## Metabolites detected in goat liver under a high-concentrate diet, with or without an Enterococcus faecalis probiotic

Liver tissue was taken from goats (Capra hircus) fed a high-concentrate, grain-rich diet, a regime that can disturb rumen fermentation and injure the liver. One group of animals also received the probiotic bacterium Enterococcus faecalis JM263, which was being tested for a protective effect through the gut-liver axis. Metabolites were extracted in cold methanol-water and surveyed by untargeted liquid chromatography-mass spectrometry. This page lists the compounds identified across all of these livers together.

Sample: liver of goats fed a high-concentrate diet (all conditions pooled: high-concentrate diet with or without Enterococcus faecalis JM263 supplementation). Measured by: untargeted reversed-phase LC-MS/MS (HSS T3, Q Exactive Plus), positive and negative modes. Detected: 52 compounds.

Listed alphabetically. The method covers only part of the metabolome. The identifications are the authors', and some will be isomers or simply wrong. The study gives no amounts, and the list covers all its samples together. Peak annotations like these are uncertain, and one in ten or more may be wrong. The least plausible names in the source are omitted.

3-Phosphoglyceric acid
5'-Methylthioadenosine
Ala-Trp
Ala-Val
Asn-Val
CAR 12:0
CAR 14:0
CAR 3:0
CAR 6:0
Dephospho-CoA
Docosahexaenoic acid
EPA
Ergothioneine
FA 22:5
gamma-Glu-Cys
GDP-mannose
Glu-Pro
Glycerophosphoglycerol
GMP
Ile-Asp
Ile-Thr
Leu-Glu
Leu-Val
LPC 16:0
LPC 18:3
LPC 20:5
LPC 22:4
LPC 22:5
LPC 22:6
LPC O-18:1
LPE 16:0
LPE 20:5
LPE 22:4
LPE 22:5
LPE 22:6
MG 18:2
MG 20:4
N-Acetylglutamic acid
N-Acetyllysine
NAD+
Oleoyl ethanolamide
Palmitoylethanolamide
Phenylacetylglutamine
S-Lactoylglutathione
Sedoheptulose
Ser-Phe
Ser-Trp
Ser-Tyr
UDP-glucose
UDP-N-acetylglucosamine
Val-Ala
Val-Gly

Lysophospholipids carrying long-chain polyunsaturated acyl groups (20:5, 22:4, 22:5 and 22:6) are detected, alongside the free fatty acids EPA and docosahexaenoic acid and a series of short-, medium- and long-chain acylcarnitines used in fatty acid oxidation. Hepatic energy and glycosylation metabolism is represented by NAD+, UDP-glucose, UDP-N-acetylglucosamine and GDP-mannose, and the urea cycle by N-acetylglutamic acid, which activates carbamoyl phosphate synthetase. Many of the dipeptides cannot be told apart from their reversed-sequence isomers by mass alone, so their exact sequence is uncertain.